Title: TG 14:0_18:0_18:2

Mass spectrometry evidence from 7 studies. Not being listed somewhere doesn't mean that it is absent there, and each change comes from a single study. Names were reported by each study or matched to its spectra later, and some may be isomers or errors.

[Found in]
• PANC-1 cells (Homo sapiens)  1 study
• blood plasma (Mus musculus)  1 study
• skin (Mus musculus)  1 study
• milk (Mus musculus)  1 study
• backfat (Sus scrofa)  1 study
• liver (Sus scrofa)  1 study
• larva (Tenebrio molitor)  1 study